# Glucuronic acid

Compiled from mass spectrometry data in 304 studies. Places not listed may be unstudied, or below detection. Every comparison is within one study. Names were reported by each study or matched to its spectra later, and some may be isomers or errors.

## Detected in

feces (Mus musculus); 27 studies
feces (Homo sapiens); 26 studies
blood plasma (Homo sapiens); 23 studies
blood serum (Mus musculus); 21 studies
blood serum (Homo sapiens); 19 studies
liver (Mus musculus); 19 studies
urine (Homo sapiens); 12 studies
cecal contents (Mus musculus); 8 studies
blood plasma (Mus musculus); 6 studies
blood serum (Rattus norvegicus); 6 studies
cecal contents (Gallus gallus); 5 studies
feces (Rattus norvegicus); 4 studies
blood serum (Sus scrofa); 4 studies
heart (Mus musculus); 3 studies
gastrocnemius muscle (Mus musculus); 3 studies
head (Drosophila melanogaster); 2 studies
blood serum (Gallus gallus); 2 studies
root (Glycine max); 2 studies
seminal plasma (Homo sapiens); 2 studies
breast milk (Homo sapiens); 2 studies
intestinal contents (Larimichthys crocea); 2 studies
intestinal contents (Mus musculus); 2 studies
colon contents (Mus musculus); 2 studies
urine (Mus musculus); 2 studies
grain (Oryza sativa); 2 studies
liver (Rattus norvegicus); 2 studies
cecal content (Rattus norvegicus); 2 studies
urine (Rattus norvegicus); 2 studies
feces (Sus scrofa); 2 studies
leaf (Amaranthus caudatus); 1 study
seed (Amaranthus caudatus); 1 study
leaf (Amaranthus cruentus); 1 study
leaf (Amaranthus hypochondriacus); 1 study
seed (Amaranthus hypochondriacus); 1 study
taproot (Beta vulgaris); 1 study
midgut (Bombyx mori); 1 study
liver (Bos taurus); 1 study
blood serum (Bos taurus); 1 study
rumen fluid (Bos taurus); 1 study
colostrum (Bos taurus); 1 study
milk (Bos taurus); 1 study
mesophyll cells (Brassica napus); 1 study
guard cells (Brassica napus); 1 study
blood serum (Canis lupus familiaris); 1 study
rectal contents (Capra hircus); 1 study
rumen fluid (Capra hircus); 1 study
feces (Capra hircus); 1 study
feces (Cervus elaphus); 1 study
antler tip mesenchyme (Cervus nippon); 1 study
cultured cells (Chlamydomonas reinhardtii); 1 study
fruit pith (Citrus reticulata); 1 study
pistil (Clematis); 1 study
intestinal contents (Cyprinus carpio); 1 study
intestine (Danio rerio); 1 study
whole body (Drosophila melanogaster); 1 study
liver (Eleutheronema tetradactylum); 1 study
blood plasma (Equus caballus); 1 study
cultured cells (Escherichia coli); 1 study
feces (Felis catus); 1 study
lung (Gallus gallus); 1 study
lung (Gallus gallus with Avian orthoavulavirus 1); 1 study
ileal contents (Gallus gallus); 1 study
seminal plasma (Gallus gallus); 1 study
feces (Gallus gallus); 1 study
liver (Gallus gallus); 1 study
tempeh (Glycine max with Rhizopus sp.); 1 study
HEK293 cells (Homo sapiens); 1 study
liver (Homo sapiens); 1 study
saliva (Homo sapiens); 1 study
colon (Homo sapiens); 1 study
HCCLM3 cells (Homo sapiens); 1 study
vagina (Homo sapiens); 1 study
colostrum (Homo sapiens); 1 study
dried blood spot (Homo sapiens); 1 study
CD14+ monocytes (Homo sapiens); 1 study
pluripotent stem cells (Homo sapiens); 1 study
definitive endoderm (Homo sapiens); 1 study
kidney (Homo sapiens); 1 study
iPSC-derived neurons (Homo sapiens); 1 study
bronchial epithelial lining fluid (Homo sapiens); 1 study
sputum (Homo sapiens); 1 study
Ramos cells (Homo sapiens); 1 study
PC-3M cells (Homo sapiens); 1 study
blood plasma (Homo sapiens with Plasmodium falciparum); 1 study
skin (Homo sapiens); 1 study
patient-derived xenograft tumor (Homo sapiens with Mus musculus); 1 study
breast tumor (Homo sapiens); 1 study
meconium (Homo sapiens); 1 study
HepaRG cells (Homo sapiens); 1 study
semen (Homo sapiens); 1 study
MCF-7 cells (Homo sapiens); 1 study
MDA-MB-231 cells (Homo sapiens); 1 study
glioblastoma xenograft (Homo sapiens with Mus musculus); 1 study
colorectum (Homo sapiens); 1 study
follicular fluid (Homo sapiens); 1 study
pancreas (Homo sapiens); 1 study
Panc 10.05 cells (Homo sapiens); 1 study
ISE6 cells (Ixodes scapularis); 1 study
ISE6 cells (Ixodes scapularis with Anaplasma phagocytophilum); 1 study
ISE6 cells (Ixodes scapularis with Borrelia burgdorferi); 1 study
ISE6 cells (Ixodes scapularis with Rickettsia buchneri); 1 study
bud (Lycium barbarum); 1 study
seed (Medicago truncatula); 1 study
bone marrow-derived dendritic cells (Mus musculus); 1 study
femur (Mus musculus); 1 study
heart left ventricle (Mus musculus); 1 study
feces (Mus musculus with Rhizopus microsporus); 1 study
Kupffer cells (Mus musculus); 1 study
jejunum (Mus musculus); 1 study
MSIE cells (Mus musculus); 1 study
intestine (Mus musculus); 1 study
lung (Mus musculus); 1 study
liver tumor (Mus musculus); 1 study
colonic contents (Mus musculus); 1 study
J2 macrophages (Mus musculus); 1 study
J2 macrophages (Mus musculus with Cowpox virus); 1 study
epididymal white adipose tissue (Mus musculus); 1 study
skeletal muscle (Mus musculus); 1 study
visceral white adipose tissue (Mus musculus); 1 study
embryonic stem cells (Mus musculus); 1 study
prostate (Mus musculus); 1 study
placenta (Mus musculus); 1 study
fetal serum (Mus musculus); 1 study
quadriceps muscle (Mus musculus); 1 study
embryonic fibroblasts (Mus musculus); 1 study
brain (Mus musculus); 1 study
kidney (Mus musculus); 1 study
leaf (Nicotiana tabacum with Bacillus velezensis); 1 study
leaf (Nicotiana tabacum); 1 study
liver (Oncorhynchus mykiss); 1 study
blood serum (Oreochromis niloticus); 1 study
blood plasma (Oryctolagus cuniculus); 1 study
longissimus dorsi muscle (Oryctolagus cuniculus); 1 study
blood serum (Ovis aries); 1 study
feces (Ovis aries); 1 study
rumen contents (Ovis aries); 1 study
longissimus dorsi muscle (Ovis aries); 1 study
stem (Prunus mume); 1 study
stem (Prunus mume with Prunus persica); 1 study
colon (Rattus norvegicus); 1 study
kidney (Rattus norvegicus); 1 study
blood plasma (Rattus norvegicus); 1 study
intestine (Seriola dumerili); 1 study
midgut (Sesamia inferens); 1 study
ovary (Solanum lycopersicum); 1 study
leaf (Solanum tuberosum); 1 study
tuber (Solanum tuberosum); 1 study
blood plasma (Sus scrofa); 1 study
cervix (Sus scrofa); 1 study
liver (Sus scrofa); 1 study
heart (Sus scrofa); 1 study
jejunal contents (Sus scrofa); 1 study
feces (Taeniopygia guttata); 1 study
fruiting body (Tremella fuciformis); 1 study
cane (Vitis vinifera); 1 study
leaf (Vitis vinifera); 1 study
wine (Vitis vinifera); 1 study
rhizosphere soil (microbial community); 1 study
supragingival dental plaque (microbial community with Homo sapiens); 1 study
rhizosphere soil (microbial community with Glycine max); 1 study

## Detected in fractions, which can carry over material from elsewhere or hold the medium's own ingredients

cell suspension culture, soluble fraction (Arabidopsis thaliana); 1 study
duodenum, mucus (Camelus bactrianus); 1 study
jejunum, mucus (Camelus bactrianus); 1 study
ileum, mucus (Camelus bactrianus); 1 study
gastric cancer organoids, culture medium (Homo sapiens); 1 study
HepaRG cells, culture medium (Homo sapiens); 1 study
proximal colon, mucus (Mus musculus); 1 study
MSIE cells, culture medium (Mus musculus); 1 study

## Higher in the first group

human EDTA blood plasma from adults in HLA-identical sibling stem cell transplant pairs | transplant recipients without GVHD (day 90) vs healthy sibling donors | 2x (n=30)
human EDTA blood plasma from adults in HLA-identical sibling stem cell transplant pairs | transplant recipients at acute GVHD onset vs healthy sibling donors | 2x (n=26)
blood serum of adults | anemia of chronic renal failure vs healthy controls | 3.8x (n=20)
serum of adult sepsis patients | carbapenem-susceptible K. pneumoniae sepsis vs culture-negative sepsis | 2.7x (n=15)
serum of Sprague-Dawley rats | oxymatrine 160 mg/kg (8 weeks) vs untreated, both on high-fat diet | 2x (n=6)
human blood serum from fasting adults | type 2 diabetes vs healthy | 1.8x (n=20)
enterotoxigenic Escherichia coli (ETEC) cells grown 18 h in LB medium | phage-resistant mutant WRP vs wild type | 1.6x (n=6)
mucus layer scraped from the distal colon of mice | 4-day antibiotics vs untreated, distal colon | 3.4x (n=8)
feces of female C57BL/6J mice | antibiotic treatment vs untreated | 26x (n=8)
left ventricular myocardium of male C57BL/6J mice | myocardial ischemia-reperfusion (infarct border zone) vs sham | 2.4x (n=8)
left kidneys of male C57BL/6J mice | unilateral ureteral obstruction (14 days) vs sham, Insig1 flox/flox controls | 2.7x (n=5)
left kidneys of male C57BL/6J mice | unilateral ureteral obstruction (14 days) vs sham, proximal tubule Insig1 knockout | 1.7x (n=5)
mucus layer scraped from the mid colon of mice | 4-day antibiotics vs untreated, mid colon | 14x (n=8)
lyophilized dairy products made from cow's milk | yogurt (fermented) vs non-fermented milk | 2.6x (n=5)
ovaries of Solanum lycopersicum cv. Micro-Tom plants | pollinated vs unpollinated, 2 days after anthesis, wild type | 6.8x (n=6)
ovaries of Solanum lycopersicum cv. Micro-Tom plants | pollinated vs unpollinated, 4 days after anthesis, wild type | 17x (n=6)
ovaries of Solanum lycopersicum cv. Micro-Tom plants | procera mutant vs wild type, at anthesis | 4.3x (n=6)
ovaries of Solanum lycopersicum cv. Micro-Tom plants | procera mutant vs wild type, unpollinated, 2 days after anthesis | 9.8x (n=6)
ovaries of Solanum lycopersicum cv. Micro-Tom plants | procera mutant vs wild type, unpollinated, 4 days after anthesis | 18x (n=6)
mucus layer scraped from the proximal colon of mice | 4-day antibiotics vs untreated, proximal colon | 1.8x (n=8)
skin biopsies from the lower leg of older human adults | acute wound edge day 7 vs unwounded skin | 1.6x (n=13)
skin biopsies from the lower leg of older human adults | chronic venous ulcer edge vs unwounded skin | 2.5x (n=9)
tubers of greenhouse-grown diploid potato lines | late-maturing CE3027 vs early-maturing CE3130, both not grafted | 5.9x (n=5)
tubers of greenhouse-grown diploid potato lines | CE3027 scion vs CE3130 scion, both on CE3130 rootstock | 5.9x (n=5)
urine of female C57BL/6 mice | TCDD 3 µg/kg vs sesame oil vehicle (every 4 days, day 26) | 1.7x (n=5)
urine of female C57BL/6 mice | TCDD 10 µg/kg vs sesame oil vehicle (every 4 days, day 26) | 2.5x (n=5)
urine of female C57BL/6 mice | TCDD 30 µg/kg vs sesame oil vehicle (every 4 days, day 26) | 2.3x (n=4)

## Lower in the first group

blood serum of female Sprague-Dawley rats | total flavonoids of Rhizoma Drynariae (67.5 mg/kg/d) vs untreated, both ovariectomized | 2.1x (n=8)
embryos of developing Juglans mandshurica fruit | 50 vs 30 days after pollination | 2.1x (n=3)
embryos of developing Juglans mandshurica fruit | 70 vs 30 days after pollination | 4.3x (n=3)
embryos of developing Juglans mandshurica fruit | 90 vs 30 days after pollination | 20x (n=3)
colonic feces of Sprague-Dawley rats | podophyllotoxin vs control | 6.8x (n=7)
feces of people taking metformin | high vs low responders to metformin | 2.2x (n=23)
human feces | psoriatic arthritis vs healthy controls | 5.5x (n=27)
feces of Gansu red deer (Cervus elaphus kansuensis) | wild vs captive red deer | 1.6x (n=6)
surgically resected human kidney tissue from clear cell renal cell carcinoma patients | ccRCC tumour vs adjacent normal kidney | 2.6x (n=11)
right hepatic lobe of mice | lethal-dose etomidate vs control | 3x (n=5)
dorsolateral prostate lobes of 24-week-old FVB mice | Hi-MYC vs wild type, both on high-fat diet | 1.7x (n=6)
tempe made from Glycine max soybeans fermented with a Rhizopus starter | sonication 15 min at 20 °C vs no sonication | 1.6x (n=3)
tempe made from Glycine max soybeans fermented with a Rhizopus starter | sonication 30 min at 20 °C vs no sonication | 1.8x (n=3)
tempe made from Glycine max soybeans fermented with a Rhizopus starter | sonication 45 min at 20 °C vs no sonication | 2.1x (n=3)
tubers of greenhouse-grown diploid potato lines | CE3130 scion vs CE3027 scion, both on CE3027 rootstock | 3.9x (n=5)

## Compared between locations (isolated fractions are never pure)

surgically resected colon tissue from older adults with colorectal cancer | right-sided vs left-sided colon tumour, women | 1.9x higher (n=45)